CAR 2:0 (entries 1 to 246 of 492)

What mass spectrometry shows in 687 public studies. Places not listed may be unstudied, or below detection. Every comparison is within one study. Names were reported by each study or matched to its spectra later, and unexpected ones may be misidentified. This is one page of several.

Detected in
blood plasma (Homo sapiens) — 51 studies
blood serum (Homo sapiens) — 50 studies
blood serum (Mus musculus) — 49 studies
feces (Mus musculus) — 33 studies
feces (Homo sapiens) — 28 studies
liver (Mus musculus) — 25 studies
blood plasma (Mus musculus) — 18 studies
blood serum (Rattus norvegicus) — 15 studies
urine (Homo sapiens) — 12 studies
blood (Homo sapiens) — 9 studies
heart (Mus musculus) — 9 studies
brain (Mus musculus) — 9 studies
saliva (Homo sapiens) — 6 studies
hippocampus (Mus musculus) — 6 studies
colon contents (Mus musculus) — 6 studies
cecal contents (Mus musculus) — 6 studies
blood serum (Bos taurus) — 5 studies
cecal contents (Gallus gallus) — 5 studies
intestinal contents (Mus musculus) — 5 studies
blood plasma (Rattus norvegicus) — 5 studies
liver (Rattus norvegicus) — 5 studies
blood serum (Sus scrofa) — 5 studies
rumen fluid (Bos taurus) — 4 studies
head (Drosophila melanogaster) — 4 studies
colon (Mus musculus) — 4 studies
blood plasma (Bos taurus) — 3 studies
milk (Bos taurus) — 3 studies
HEK293 cells (Homo sapiens) — 3 studies
HepG2 cells (Homo sapiens) — 3 studies
MDA-MB-231 cells (Homo sapiens) — 3 studies
AGS cells (Homo sapiens) — 3 studies
cerebrospinal fluid (Homo sapiens) — 3 studies
breast milk (Homo sapiens) — 3 studies
red blood cells (Homo sapiens) — 3 studies
cerebral cortex (Mus musculus) — 3 studies
gastrocnemius muscle (Mus musculus) — 3 studies
bone marrow-derived macrophages (Mus musculus) — 3 studies
blood serum (Ovis aries) — 3 studies
cecal contents (Rattus norvegicus) — 3 studies
feces (Rattus norvegicus) — 3 studies
blood plasma (Sus scrofa) — 3 studies
bloodstream form (Trypanosoma brucei) — 3 studies
rumen fluid (Bos grunniens) — 2 studies
rumen fluid (Capra hircus) — 2 studies
blood serum (Capra hircus) — 2 studies
intestinal contents (Cyprinus carpio) — 2 studies
liver (Eleutheronema tetradactylum) — 2 studies
blood plasma (Equus caballus) — 2 studies
hepatopancreas (Eriocheir sinensis) — 2 studies
blood plasma (Gallus gallus) — 2 studies
blood serum (Gallus gallus) — 2 studies
HCT116 cells (Homo sapiens) — 2 studies
seminal plasma (Homo sapiens) — 2 studies
U2OS cells (Homo sapiens) — 2 studies
A549 cells (Homo sapiens) — 2 studies
dried blood spot (Homo sapiens) — 2 studies
HEK293T cells (Homo sapiens) — 2 studies
tear fluid (Homo sapiens) — 2 studies
THP-1 cells (Homo sapiens) — 2 studies
intestinal contents (Larimichthys crocea) — 2 studies
blood plasma (Macaca mulatta with Plasmodium knowlesi) — 2 studies
bone marrow-derived dendritic cells (Mus musculus) — 2 studies
lung (Mus musculus) — 2 studies
hematopoietic stem cells (Mus musculus) — 2 studies
skin (Mus musculus) — 2 studies
tumor-associated macrophages (Mus musculus) — 2 studies
heart left ventricle (Mus musculus) — 2 studies
hepatocellular carcinoma (Mus musculus) — 2 studies
RAW264.7 cells (Mus musculus) — 2 studies
skeletal muscle (Mus musculus) — 2 studies
quadriceps muscle (Mus musculus) — 2 studies
esophagus (Rattus norvegicus) — 2 studies
cultured cells (Saccharomyces cerevisiae) — 2 studies
heart (Sus scrofa) — 2 studies
biceps femoris muscle (Sus scrofa) — 2 studies
feces (Sus scrofa) — 2 studies
larva (Thitarodes xiaojinensis with Ophiocordyceps sinensis) — 2 studies
intestinal contents (Acrossocheilus fasciatus) — 1 study
salivary gland (Aedes aegypti) — 1 study
venom (Agkistrodon piscivorus) — 1 study
skin (Ahaetulla prasina) — 1 study
skin (Anas platyrhynchos) — 1 study
embryo (Anopheles gambiae) — 1 study
hindgut (Apis mellifera) — 1 study
hemolymph (Apis mellifera) — 1 study
body wall (Apostichopus japonicus) — 1 study
liver (Aquarana catesbeiana) — 1 study
mycelium (Aspergillus fumigatus) — 1 study
polyp (Aurelia coerulea) — 1 study
polyp (Aurelia coerulea with Bacillus paramycoides) — 1 study
fruiting body (Auricularia heimuer) — 1 study
coelomic fluid (Azumapecten farreri) — 1 study
brain (Bombus terrestris) — 1 study
hemolymph (Bombus terrestris) — 1 study
midgut (Bombyx mori) — 1 study
whole organism (Bombyx mori) — 1 study
Malpighian tubules (Bombyx mori) — 1 study
whole larva (Bombyx mori) — 1 study
liver (Bos grunniens) — 1 study
milk (Bos grunniens) — 1 study
jejunum (Bos grunniens) — 1 study
jejunum (Bos grunniens with Escherichia coli) — 1 study
jejunum (Bos grunniens with Escherichia coli with Pediococcus pentosaceus) — 1 study
liver (Bos taurus) — 1 study
rumen epithelium (Bos taurus) — 1 study
rectal contents (Bos taurus) — 1 study
jejunal contents (Bos taurus) — 1 study
mammary epithelial cells (Bos taurus) — 1 study
milk (Bubalus bubalis) — 1 study
young adult (Caenorhabditis elegans) — 1 study
milk (Camelus bactrianus) — 1 study
cultured cells (Candida albicans) — 1 study
ovary (Canis lupus familiaris) — 1 study
blood serum (Canis lupus familiaris) — 1 study
blood plasma (Canis lupus familiaris) — 1 study
cerebrospinal fluid (Canis lupus familiaris) — 1 study
blood plasma (Capra hircus) — 1 study
semen (Capra hircus) — 1 study
skeletal muscle (Capra hircus) — 1 study
testis (Capra hircus) — 1 study
rectal contents (Capra hircus) — 1 study
milk (Capra hircus) — 1 study
feces (Capra hircus) — 1 study
ovary (Capra hircus) — 1 study
uterus (Capra hircus) — 1 study
perilymph (Cavia porcellus) — 1 study
feces (Cervus elaphus) — 1 study
antler tip mesenchyme (Cervus nippon) — 1 study
seed (Chenopodium album) — 1 study
seed (Chenopodium formosanum) — 1 study
seed (Chenopodium quinoa) — 1 study
leaf (Chimonobambusa quadrangularis) — 1 study
cultured cells (Coscinodiscus granii) — 1 study
cultured cells (Coscinodiscus granii with Lagenisma coscinodisci) — 1 study
cultured cells (Coscinodiscus radiatus) — 1 study
cultured cells (Coscinodiscus radiatus with Marinobacter sp. CS1) — 1 study
cultured cells (Coscinodiscus radiatus with Mameliella sp. CS4) — 1 study
sperm (Crassostrea gigas) — 1 study
oocytes (Crassostrea gigas) — 1 study
hindgut (Cyprinus carpio) — 1 study
hindgut (Cyprinus carpio with Aeromonas hydrophila) — 1 study
mycelium (Cytospora chrysosperma) — 1 study
larva (Danio rerio) — 1 study
intestine (Danio rerio) — 1 study
venom (Dendroaspis polylepis) — 1 study
mycelium (Diaporthe nobilis with Bacillus velezensis) — 1 study
synthetic cloud water microcosm (Dioszegia hungarica with Pseudomonas syringae with Pseudomonas graminis with Rhodococcus qingshengii) — 1 study
whole adult (Drosophila melanogaster) — 1 study
carcass (Drosophila melanogaster) — 1 study
whole body (Drosophila melanogaster) — 1 study
hemolymph (Drosophila melanogaster) — 1 study
muscle (Drosophila melanogaster) — 1 study
brain (Eleutheronema tetradactylum) — 1 study
intestine (Eleutheronema tetradactylum) — 1 study
epidermis (Epinephelus fuscoguttatus x Epinephelus lanceolatus) — 1 study
milk (Equus asinus) — 1 study
milk (Equus caballus) — 1 study
cultured cells (Euglena gracilis) — 1 study
blood serum (Felis catus) — 1 study
mycelium (Fusarium oxysporum) — 1 study
lung (Gallus gallus) — 1 study
lung (Gallus gallus with Avian orthoavulavirus 1) — 1 study
ileal contents (Gallus gallus) — 1 study
blood plasma (Gallus gallus with Mycoplasma synoviae) — 1 study
seminal plasma (Gallus gallus) — 1 study
cecum (Gallus gallus) — 1 study
jejunal contents (Gallus gallus) — 1 study
liver (Gallus gallus) — 1 study
subcutaneous adipose tissue (Gallus gallus domesticus) — 1 study
root (Glycine max) — 1 study
cultured cells (Hannaella zeae) — 1 study
erythroblasts (Homo sapiens) — 1 study
SiHa cells (Homo sapiens) — 1 study
nasal cavity (Homo sapiens) — 1 study
liver (Homo sapiens) — 1 study
heart (Homo sapiens) — 1 study
HONE-1 cells (Homo sapiens) — 1 study
HL-60 cells (Homo sapiens) — 1 study
T47D cells (Homo sapiens) — 1 study
MT-4 cells (Homo sapiens) — 1 study
myometrium (Homo sapiens) — 1 study
HAP1 cells (Homo sapiens) — 1 study
colorectal tumor (Homo sapiens) — 1 study
carotid atherosclerotic plaque (Homo sapiens) — 1 study
NCI-H2452 cells (Homo sapiens) — 1 study
NCI-H28 cells (Homo sapiens) — 1 study
vaginal secretion (Homo sapiens) — 1 study
iPSC-derived neural cells (Homo sapiens) — 1 study
vagina (Homo sapiens) — 1 study
Huh7 cells (Homo sapiens) — 1 study
H1792 cells (Homo sapiens) — 1 study
breast cancer cell lines (Homo sapiens) — 1 study
HK-2 cells (Homo sapiens) — 1 study
stomach (Homo sapiens) — 1 study
diabetic foot ulcer (Homo sapiens with Staphylococcus aureus) — 1 study
colon (Homo sapiens) — 1 study
THLE-2 cells (Homo sapiens) — 1 study
NCI-H460 cells (Homo sapiens) — 1 study
HEC-1-B cells (Homo sapiens) — 1 study
left atrial appendage (Homo sapiens) — 1 study
monocytes (Homo sapiens) — 1 study
CD14+ monocytes (Homo sapiens) — 1 study
synovial fluid (Homo sapiens) — 1 study
adipose tissue (Homo sapiens) — 1 study
skin fibroblasts (Homo sapiens) — 1 study
platelets (Homo sapiens) — 1 study
N/TERT-1 cells (Homo sapiens) — 1 study
A549 cells (Homo sapiens with Alphainfluenzavirus influenzae) — 1 study
786-O xenograft tumor (Homo sapiens with Mus musculus) — 1 study
glioma cells (Homo sapiens) — 1 study
pluripotent stem cells (Homo sapiens) — 1 study
definitive endoderm (Homo sapiens) — 1 study
kidney (Homo sapiens) — 1 study
vitreous humor (Homo sapiens) — 1 study
biliary organoids (Homo sapiens) — 1 study
Hep3B cells (Homo sapiens) — 1 study
podocytes (Homo sapiens) — 1 study
SH-SY5Y cells (Homo sapiens) — 1 study
gastric cancer cell lines (Homo sapiens) — 1 study
AGS cells (Homo sapiens with Helicobacter pylori) — 1 study
corneal epithelial cells (Homo sapiens) — 1 study
corneal epithelial cells (Homo sapiens with Panax notoginseng) — 1 study
A2780/DDP cells (Homo sapiens) — 1 study
breast (Homo sapiens) — 1 study
bronchial epithelial lining fluid (Homo sapiens) — 1 study
sputum (Homo sapiens) — 1 study
Ramos cells (Homo sapiens) — 1 study
colorectal cancer organoids (Homo sapiens) — 1 study
B cells (Homo sapiens) — 1 study
B cells (Homo sapiens with Human gammaherpesvirus 4) — 1 study
PC-3M cells (Homo sapiens) — 1 study
ciPTEC cells (Homo sapiens) — 1 study
skin (Homo sapiens) — 1 study
patient-derived xenograft tumor (Homo sapiens with Mus musculus) — 1 study
breast tumor (Homo sapiens) — 1 study
meconium (Homo sapiens) — 1 study
leukocytes (Homo sapiens) — 1 study
HepaRG cells (Homo sapiens) — 1 study
hepatocytes (Homo sapiens) — 1 study
cerebrospinal fluid (Homo sapiens with Trypanosoma brucei) — 1 study
blood plasma (Homo sapiens with Trypanosoma brucei) — 1 study
oropharynx (Homo sapiens) — 1 study
uterine fluid (Homo sapiens) — 1 study
SCC13 cells (Homo sapiens) — 1 study
semen (Homo sapiens) — 1 study
MCF-7 cells (Homo sapiens) — 1 study